Title: 5Z-Dodecenoic acid

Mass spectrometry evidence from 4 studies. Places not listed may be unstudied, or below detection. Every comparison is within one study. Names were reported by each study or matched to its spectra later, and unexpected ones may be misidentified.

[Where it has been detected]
• blood plasma (Homo sapiens)  1 study
• feces (Homo sapiens)  1 study
• liver (Mus musculus)  1 study
• blood serum (Mus musculus)  1 study

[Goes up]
• liver tissue of mice with MAFLD-associated hepatocellular carcinoma; intermittent fasting vs control: 2.7× (n=5)